# Metabolite levels across resveratrol doses (0, 20 and 200 µM) in mouse C2C12 myotubes, positive ion mode

Differentiated C2C12 mouse myotubes were left untreated or exposed to 20 or 200 µM resveratrol for four hours, and polar metabolites were profiled by hydrophilic-interaction LC-MS. Resveratrol is a plant polyphenol that cells modify by sulfation and by glucuronidation, a reaction that uses UDP-glucuronic acid as the sugar donor.

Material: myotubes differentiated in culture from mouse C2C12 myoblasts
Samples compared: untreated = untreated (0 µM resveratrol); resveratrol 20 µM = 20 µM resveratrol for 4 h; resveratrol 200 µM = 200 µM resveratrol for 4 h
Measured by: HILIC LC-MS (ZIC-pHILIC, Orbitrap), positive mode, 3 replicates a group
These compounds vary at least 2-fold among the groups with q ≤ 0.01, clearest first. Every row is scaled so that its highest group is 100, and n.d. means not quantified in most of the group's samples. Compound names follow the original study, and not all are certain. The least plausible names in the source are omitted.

Cytidine: untreated = 7, resveratrol 20 µM = 8, resveratrol 200 µM = 100
UDP-glucuronic acid: untreated = 100, resveratrol 20 µM = 96, resveratrol 200 µM = 24
GDP-glucose: untreated = 24, resveratrol 20 µM = 26, resveratrol 200 µM = 100
GMP: untreated = 19, resveratrol 20 µM = 15, resveratrol 200 µM = 100
Pantothenic acid: untreated = 36, resveratrol 20 µM = 47, resveratrol 200 µM = 100
CAR 5:0: untreated = 100, resveratrol 20 µM = 96, resveratrol 200 µM = 32
GDP: untreated = 32, resveratrol 20 µM = 49, resveratrol 200 µM = 100
CAR 3:0: untreated = 88, resveratrol 20 µM = 100, resveratrol 200 µM = 41
UDP-glucose: untreated = 100, resveratrol 20 µM = 80, resveratrol 200 µM = 46
Diphosphoglyceric acid: untreated = 100, resveratrol 20 µM = 48, resveratrol 200 µM = 49
CDP: untreated = 36, resveratrol 20 µM = 49, resveratrol 200 µM = 100

Most rows that vary change only at 200 µM, with little difference between untreated and 20 µM cells. Guanine and cytosine nucleotides (GMP, GDP, CDP, GDP-glucose), cytidine and pantothenic acid are highest at the top dose, whereas UDP-glucuronic acid, UDP-glucose and the short-chain acylcarnitines CAR 3:0 and CAR 5:0 are lowest there.